Formononetin 7-O-glucoside-6''-O-malonate

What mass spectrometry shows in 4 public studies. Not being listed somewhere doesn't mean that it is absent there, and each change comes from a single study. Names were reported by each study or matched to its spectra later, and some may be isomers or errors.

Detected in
xylem (Dalbergia odorifera): 1 study
leaf (Glycine max): 1 study
root (Glycine max): 1 study
stem (Glycine max): 1 study
root (Medicago sativa): 1 study
leaf (Medicago truncatula): 1 study

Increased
5 d rewatering after drought vs drought, cultivar Ganon 3 [roots of alfalfa (Medicago sativa) seedlings]: 2× (n=6)